Metabolites in thalli of the liverwort Mannia fragrans from biological soil crust

Mannia fragrans is an aromatic thalloid liverwort of the family Aytoniaceae found in dry, open grassland and soil crust. Thalli gathered in the field in southern Sweden were cleaned, frozen and extracted in aqueous methanol, then profiled by untargeted LC-MS in negative ion mode with automated spectral annotation.

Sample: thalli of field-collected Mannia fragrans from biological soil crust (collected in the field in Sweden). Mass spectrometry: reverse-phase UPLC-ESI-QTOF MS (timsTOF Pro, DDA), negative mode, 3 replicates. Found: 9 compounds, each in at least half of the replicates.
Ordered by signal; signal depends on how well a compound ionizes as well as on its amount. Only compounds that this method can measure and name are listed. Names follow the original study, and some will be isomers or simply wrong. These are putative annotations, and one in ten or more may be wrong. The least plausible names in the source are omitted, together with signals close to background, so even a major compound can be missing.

| rank | name |
| --- | --- |
| 1 | Malic acid |
| 2 | Asparagine |
| 3 | Isoplagiochin D |
| 4 | Glutamine |
| 5 | Apigenin 7-glucuronide |
| 6 | FA 18:1 |
| 7 | LPE 20:4 |
| 8 | LPE 18:0 |
| 9 | Riboflavin |

Malic acid, asparagine and glutamine rank near the top together with a signal annotated as the bisbibenzyl isoplagiochin D, a class of compounds typical of liverworts. Apigenin 7-glucuronide represents the flavone glucuronides common in this order. Being field material, the thalli may carry traces of associated microbes and soil organisms.